Small polar metabolites in human red blood cells after an overnight fast, positive-ion HILIC LC-MS

Red cells were pelleted by low-speed centrifugation of heparinised venous blood, drawn at 9:00 from fasting adult volunteers. The pellet was quenched in cold methanol and its polar metabolites were profiled by hydrophilic-interaction LC-MS in positive-ion mode. A low-speed pellet retains some plasma and other blood cells.

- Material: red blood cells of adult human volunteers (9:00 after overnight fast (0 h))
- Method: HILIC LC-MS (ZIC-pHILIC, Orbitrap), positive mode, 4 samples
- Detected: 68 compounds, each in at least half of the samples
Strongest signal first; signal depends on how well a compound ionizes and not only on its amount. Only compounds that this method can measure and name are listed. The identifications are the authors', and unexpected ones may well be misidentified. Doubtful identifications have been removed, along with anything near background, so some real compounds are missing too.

1. Glutathione disulfide
2. ATP
3. Carnitine
4. Ergothioneine
5. CAR 2:0
6. Creatine
7. Betaine
8. Phenylalanine
9. Hypaphorine
10. ADP
11. Stachydrine
12. CAR 3:0
13. Arginine
14. Tryptophan
15. Nicotinamide
16. Trimethyllysine
17. NAD+
18. Tyrosine
19. Histidine
20. Citrulline
21. 3-Carboxypropyl trimethylammonium
22. Glycerophosphocholine
23. AMP
24. N-Acetylglucosamine
25. GTP
26. CAR 4:0
27. CAR 10:0
28. 3-Methylhistidine
29. Ophthalmic acid
30. CAR 5:0
31. Caffeine
32. Glucosamine
33. S-Methylergothioneine
34. Pantothenic acid
35. NADP+
36. 1-Methyladenosine
37. CAR 8:0
38. Adenine
39. CAR 12:0
40. Methyllysine
41. CDP-choline
42. Hippuric acid
43. CAR 6:0
44. GDP-glucose
45. Cytidine
46. S-Adenosylhomocysteine
47. IMP
48. Kynurenine
49. Dimethyllysine
50. Phosphocreatine
51. CAR 14:0
52. Hercynine
53. N-Acetylornithine
54. Dimethylguanosine
55. N2-Acetyllysine
56. N-Acetylarginine
57. N-Acetylcarnosine
58. N6-Acetyllysine
59. N-Acetylleucine
60. S-Adenosylmethionine
61. N-Acetylglutamic acid
62. 4-Guanidinobutanoic acid [found in 3 of 4]
63. Carnosine
64. 1-Methylguanosine
65. CTP
66. CDP-ethanolamine
67. Argininosuccinic acid
68. 4-Aminobenzoic acid

Glutathione disulfide, ATP, ergothioneine and creatine rank highly, and ADP and NAD+ are also prominent. This matches erythrocytes' role in redox defence and their dependence on glycolytic ATP. Ergothioneine is a diet-derived antioxidant taken up by a dedicated transporter and concentrated in red cells.